Title: Metabolites in healthy human liver from adolescents and young adults (reversed-phase C18, positive ion mode)

These are resected liver samples from children and young adults without liver disease, drawn from several sources. They were the controls for a study of Fontan-associated liver disease, the fibrosis that develops after surgical palliation of single-ventricle heart defects. Extracts were separated on a C18 column and measured by high-resolution mass spectrometry in positive ion mode.

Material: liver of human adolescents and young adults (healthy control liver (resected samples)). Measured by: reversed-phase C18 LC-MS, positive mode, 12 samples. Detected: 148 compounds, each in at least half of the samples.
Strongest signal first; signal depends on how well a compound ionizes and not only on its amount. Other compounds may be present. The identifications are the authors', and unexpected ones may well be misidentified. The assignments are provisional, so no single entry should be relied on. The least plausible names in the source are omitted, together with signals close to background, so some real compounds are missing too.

1. Creatine
2. Carnitine
3. Choline
4. Nicotinamide
5. Hypoxanthine
6. CAR 2:0
7. Valine
8. Glutamic acid
9. CAR 3:0
10. Proline
11. AMP
12. LPE 18:0
13. Adenosine
14. Phenylalanine
15. Histidine
16. Leucine
17. LPE 20:4
18. CAR 16:0
19. Pyroglutamic acid
20. LPC 18:2
21. Tyrosine
22. 2-Aminoadipic acid
23. PC 16:0_22:6
24. LPE 18:1
25. CAR 18:0
26. Sphingosine
27. Inosine
28. CAR 5:0
29. LPC 18:1
30. Methionine
31. PC 18:1_18:2
32. CAR 18:2
33. Taurine
34. LPC 20:4
35. S-Adenosylhomocysteine
36. Pyridoxamine
37. Uracil
38. Adenine
39. CAR 4:0;OH
40. Phosphoethanolamine
41. gamma-Glu-Glu
42. Cysteine-glutathione disulfide
43. Glycodeoxycholic acid
44. LPE 22:4
45. Xanthine
46. Aspartic acid
47. Uric acid
48. CAR 16:1
49. Ergothioneine
50. PC 16:0_22:5
51. LPE 22:5
52. Glycocholic acid
53. GMP
54. Glycerol 3-phosphate
55. 2-Oxobutanoic acid
56. Cystathionine
57. CAR 6:0
58. PC 14:0_18:1
59. Asparagine
60. Serine
61. Sphinganine
62. PC 18:0_22:6
63. Pantothenic acid
64. SDMA
65. CAR 14:0
66. Gly-Pro
67. CDP-choline
68. SM 18:1;O2/20:0
69. N-Acetylalanine
70. Leu-Pro
71. 3-Methylglutarylcarnitine
72. Phenylacetylglutamine
73. Leu-Val
74. Fructose 6-phosphate
75. CAR 14:1
76. Cer 18:0;O2/16:0
77. Alanine
78. NAD+
79. LPC 22:6
80. Ala-Pro
81. 9,10-DiHOME
82. 5-Hydroxyindoleacetic acid
83. Kynurenine
84. CMP
85. LPC 17:0
86. Ornithine
87. Arginine
88. 3-Methylhistidine
89. LPE 18:2
90. CAR 10:1
91. Pro-Hyp
92. CAR 8:0
93. Glycerophosphoglycerol
94. Leu-Leu
95. CAR 12:0
96. Uridine or Pseudouridine
97. Lys-Val
98. 3-Hydroxyisovalerylcarnitine
99. 13-HODE
100. Glutarylcarnitine
101. N6-Methyllysine
102. LPC 16:1
103. LPC 22:5
104. Gly-Phe
105. IMP
106. CAR 10:0
107. Retinol
108. Taurochenodeoxycholic acid
109. LPE 16:1
110. Palmitoylethanolamide
111. Cer 18:1;O2/20:0
112. CAR 14:2
113. Leu-Gln
114. CAR 12:1
115. S-Adenosylmethionine
116. PC P-18:0/20:4
117. LPE 20:5
118. N-Acetylglucosamine
119. Ascorbic acid
120. Cer 18:0;O2/18:0
121. Guanidoacetic acid
122. LPC O-18:1
123. Taurocholic acid
124. Leu-Asn
125. Ile-His
126. SM 18:1;O2/24:1
127. gamma-Glu-Leu
128. SM 18:1;O2/22:0
129. Gly-Lys
130. gamma-Glu-Val
131. Cysteine
132. 2-Oxoadipic acid
133. Xanthosine
134. Lys-Leu
135. 9-OxoODE
136. Caffeine
137. 3-Hydroxydecanoylcarnitine
138. Methionine sulfoxide
139. PE P-16:0/20:4
140. Docosahexaenoic acid
141. Stearoyl ethanolamide
142. gamma-Glu-Tyr
143. LPE 20:3
144. Leu-Trp
145. MG 16:0
146. LPC P-16:0
147. Theophylline
148. Biotin

Creatine, carnitine and choline lead the list, along with a ladder of acylcarnitines from short to long chain, headed by acetylcarnitine. The liver is a major site of creatine synthesis from guanidinoacetate, which is also detected. Caffeine and its metabolite theophylline are detected and reflect diet.